# Polar metabolites in faeces of control mice from a spirulina and steatohepatitis study (positive-mode HILIC)

Faeces from control-group mice were analysed in a study of whether spirulina, a nutrient-dense microalga, prevents diet-induced fatty liver by reshaping the gut microbiome and its metabolites. Extracts were profiled by untargeted HILIC LC-MS/MS in positive ion mode, which favours choline-containing lipids, amines, acylcarnitines and small peptides.

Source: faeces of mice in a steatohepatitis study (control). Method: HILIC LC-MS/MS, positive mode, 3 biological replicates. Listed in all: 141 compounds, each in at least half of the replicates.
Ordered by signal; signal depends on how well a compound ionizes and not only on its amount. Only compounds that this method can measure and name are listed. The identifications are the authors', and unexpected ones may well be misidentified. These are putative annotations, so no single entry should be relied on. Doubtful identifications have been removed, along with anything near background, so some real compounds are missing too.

- LPC 16:0
- Sphingosine
- Choline
- SPB 18:0;O2
- LPC 18:0
- CAR 18:1
- 2-Piperidone
- LPC 18:2
- PC 18:0_22:6
- Palmitoylethanolamide
- CAR 18:0
- CAR 14:0
- CAR 18:2
- Gly-Lys
- CAR 2:0
- Deoxyadenosine
- LPC 16:1
- Glycerophosphocholine
- Sphingadienine
- Lysine
- Thiamine
- Glu-Ser
- Val-Phe
- Betaine
- LPC 14:0
- Ile-Pro
- Pro-Arg
- 1-Methylguanine
- Phosphocholine
- Ile-Phe
- Dimethylglycine
- Gly-Arg
- Lys-Ala
- CAR 12:0
- Ser-Glu
- Ile-Trp
- Pro-Phe
- Tyrosine
- N6,N6,N6-Trimethyllysine
- LPC 18:1
- Thr-Val
- 1-Methylguanosine
- His-Ile
- Pro-Leu
- CAR 4:0
- Maltose
- Ile-Ala
- Thr-Arg
- Leu-Lys
- Lys-Pro
- Cytosine
- GABA
- PC 34:2
- Lys-Leu
- Ile-Gly
- Threonine
- Tryptophan
- N-Acetylcadaverine
- Val-Ala
- CAR 5:0
- Palmitamide
- Leu-Glu
- Pro-Pro
- Riboflavin
- LPE 20:4
- Phe-Arg
- Glu-Arg
- Pro-Val
- Guanine
- N-Acetylputrescine
- 5'-Methylthioadenosine
- Ornithine
- 1-Methylhistamine
- PC 18:0_20:4
- 4-Guanidinobutanoic acid
- LPE 18:0
- CAR 10:0
- Pyridoxal
- CAR 3:0
- N-Acetylarginine
- DG 18:2_18:2
- His-Lys
- Phe-Ser
- Tyr-Pro
- Dihydrothymine
- PC 18:0_18:1
- gamma-Glu-Val
- Imidazoleacetic acid
- Guanidoacetic acid
- Ile-Asn
- 4-Hydroxyproline
- Pro-Met
- Phe-Phe
- Pyridoxine
- Raffinose
- His-Thr
- Ala-Thr
- Pro-Hyp
- LPC 22:6
- Aspartic acid
- 3-Hydroxyisovalerylcarnitine
- PC 18:0_18:2
- gamma-Glu-Phe
- Gln-Leu
- CAR 8:0
- Glucosamine
- gamma-Glu-Ala
- Val-Asn
- 3-Methylhistidine
- Pro-Ser
- Trigonelline
- Imidazolelactic acid
- Trp-Arg
- Thr-Gln
- Phe-Asn
- Phe-His
- His-Tyr
- Glutarylcarnitine
- Tyr-Thr
- Tyr-Gln
- S-Adenosylmethionine
- CAR 6:0
- His-Gly
- SM 18:1;O2/18:1
- Stachydrine
- His-Glu
- SM 18:1;O2/18:0
- HexCer 18:1;O2/16:0
- GMP
- Pro-Asp
- 1-Methylnicotinamide
- SM 18:1;O2/24:1
- His-Ala
- Ergothioneine
- Thiamine monophosphate
- PE 18:0_20:4
- Phosphoethanolamine
- Ser-Ser
- gamma-Glu-Cys
- alpha-C-Mannosyltryptophan
- Hypotaurine

Lysophosphatidylcholines, led by LPC 16:0, dominate the list together with sphingoid bases such as sphingosine and with choline, whose relatives betaine, glycerophosphocholine and phosphocholine also appear. Acylcarnitines of several chain lengths and many dipeptides are also present, the latter consistent with protein breakdown in the gut.